## Leaf flavonoids of Ficus deltoidea var. angustifolia versus var. deltoidea from Batu Pahat

Ficus deltoidea is a medicinal shrub from Malaysia whose seven varieties are difficult to tell apart by morphology. Leaves of var. angustifolia and var. deltoidea collected at Batu Pahat were extracted in aqueous methanol, cleaned up on a C18 cartridge and analysed by UHPLC-TOF mass spectrometry in negative mode. The measured compounds include flavone glycosides proposed as markers for authenticating varieties.

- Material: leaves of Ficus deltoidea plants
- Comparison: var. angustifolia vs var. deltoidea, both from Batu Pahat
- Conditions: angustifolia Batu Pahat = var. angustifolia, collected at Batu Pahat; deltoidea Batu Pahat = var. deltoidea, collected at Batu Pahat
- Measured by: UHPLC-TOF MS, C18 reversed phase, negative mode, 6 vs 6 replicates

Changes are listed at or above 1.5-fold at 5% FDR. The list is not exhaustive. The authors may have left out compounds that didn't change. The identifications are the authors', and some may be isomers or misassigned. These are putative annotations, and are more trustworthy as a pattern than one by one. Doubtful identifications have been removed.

Of 12 compounds tested, 1 was higher and 6 lower in “angustifolia Batu Pahat” than in “deltoidea Batu Pahat”.

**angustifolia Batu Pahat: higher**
- Vicenin 2 — 39×, 6/6 agree, q=0.001

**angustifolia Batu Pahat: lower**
- Schaftoside — 74×, 6/6 agree, q=7e-07
- Rhoifolin — 33×, 6/6 agree, q=0.003
- Isoschaftoside — 23×, 6/6 agree, q=7e-07
- Vicenin III — 22×, 6/6 agree, q=0.0006
- Orientin 2''-O-rhamnoside — 6.5×, 6/6 agree, q=6e-06
- Isovitexin 2''-O-rhamnoside — 2.6×, 6/6 agree, q=0.002

Vicenin-2, an apigenin 6,8-di-C-glucoside, is higher in var. angustifolia. Var. deltoidea has more schaftoside, isoschaftoside, rhoifolin and vicenin-3.